Saccharomyces cerevisiae metabolites across stationary phase and re-feeding, with and without PKA inhibition

Budding yeast carrying analog-sensitive alleles of the protein kinase A (PKA) catalytic subunits were grown in synthetic medium, kept in stationary phase for up to six days after nutrients ran out, and then re-fed with fresh medium. In half of the cultures PKA was blocked with a bulky ATP-analogue inhibitor that selectively blocks the engineered kinase. PKA is the cAMP-dependent kinase that links glucose availability to growth, and the study links its activity during long starvation to the maturation of stress granules and to the timing of regrowth after re-feeding. Polar metabolites were extracted from whole cells collected on filters.

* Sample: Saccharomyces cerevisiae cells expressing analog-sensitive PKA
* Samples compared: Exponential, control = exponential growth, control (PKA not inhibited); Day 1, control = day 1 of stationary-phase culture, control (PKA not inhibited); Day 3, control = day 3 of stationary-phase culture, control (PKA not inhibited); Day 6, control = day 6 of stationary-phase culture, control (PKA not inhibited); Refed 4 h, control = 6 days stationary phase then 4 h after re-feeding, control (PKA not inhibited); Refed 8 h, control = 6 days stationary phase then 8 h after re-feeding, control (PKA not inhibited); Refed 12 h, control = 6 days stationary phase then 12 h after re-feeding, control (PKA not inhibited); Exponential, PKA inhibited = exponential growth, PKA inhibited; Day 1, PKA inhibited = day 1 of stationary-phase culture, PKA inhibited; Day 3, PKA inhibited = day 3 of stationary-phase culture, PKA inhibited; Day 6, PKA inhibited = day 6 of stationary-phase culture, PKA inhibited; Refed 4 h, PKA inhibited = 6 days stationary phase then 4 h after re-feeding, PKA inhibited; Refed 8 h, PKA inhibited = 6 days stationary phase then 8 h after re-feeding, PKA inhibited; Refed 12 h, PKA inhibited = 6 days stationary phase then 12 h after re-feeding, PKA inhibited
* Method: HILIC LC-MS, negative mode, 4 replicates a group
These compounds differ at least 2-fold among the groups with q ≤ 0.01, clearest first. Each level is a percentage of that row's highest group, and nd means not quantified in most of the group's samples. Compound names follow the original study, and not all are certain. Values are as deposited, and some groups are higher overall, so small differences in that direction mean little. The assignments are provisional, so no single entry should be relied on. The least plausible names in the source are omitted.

metabolite	Exponential, control	Day 1, control	Day 3, control	Day 6, control	Refed 4 h, control	Refed 8 h, control	Refed 12 h, control	Exponential, PKA inhibited	Day 1, PKA inhibited	Day 3, PKA inhibited	Day 6, PKA inhibited	Refed 4 h, PKA inhibited	Refed 8 h, PKA inhibited	Refed 12 h, PKA inhibited
Dihydroorotic acid	<1	100	83	45	<1	<1	2	<1	28	54	32	<1	<1	<1
Aspartic acid	1	100	99	43	1	1	3	<1	37	58	41	<1	<1	<1
Xanthine	<1	48	100	75	<1	<1	4	3	32	41	50	<1	1	2
Asparagine	<1	100	88	58	8	3	1	<1	14	50	38	5	2	<1
N-Acetylornithine	<1	88	100	91	7	2	1	1	35	91	74	8	2	<1
Nicotinic acid	60	2	5	21	100	52	23	62	5	2	3	90	81	60
Citramalic acid	17	79	100	38	7	15	23	15	63	76	51	5	8	10
2-Isopropylmalic acid	4	80	100	85	5	6	6	3	33	54	49	2	4	3
Malic acid	8	45	50	28	5	6	9	15	60	100	72	8	6	6
Biotin	19	10	14	9	100	51	5	33	7	10	8	58	49	33
AMP	3	8	28	100	3	3	3	3	5	18	39	3	3	3
3-Methyl-2-oxovaleric acid	9	100	97	92	21	20	16	9	40	63	53	9	10	11
Tyrosol	11	65	100	44	3	13	18	12	23	44	33	2	3	4
1-Methyladenosine	17	35	81	39	12	16	20	11	55	100	91	10	14	16
UMP	29	14	100	71	33	32	27	39	19	13	11	40	31	30
Isoleucine	100	30	39	36	100	81	87	99	26	25	19	94	89	88
Cytidine	32	36	42	35	29	29	42	100	24	30	27	30	31	41
Pyridoxine	100	44	19	18	90	90	80	93	38	43	28	90	90	82
Fructose 6-phosphate	90	6	19	30	48	67	86	22	27	10	12	100	41	64
Glutamic acid	62	100	97	38	42	46	52	61	77	98	67	41	48	47

Stationary-phase cells accumulate AMP, xanthine, aspartate, asparagine, the pyrimidine-synthesis intermediate dihydroorotate and branched-chain amino acid precursors such as 2-isopropylmalate, and most of these fall back within hours of re-feeding. Nicotinic acid, biotin and pyridoxine, vitamins supplied in synthetic medium, are highest in growing or freshly re-fed cells, and part of this signal may come from medium retained on the filter. At day 1, PKA-inhibited cultures show weaker accumulation of several stationary-phase metabolites, including dihydroorotate, aspartate and 2-isopropylmalate.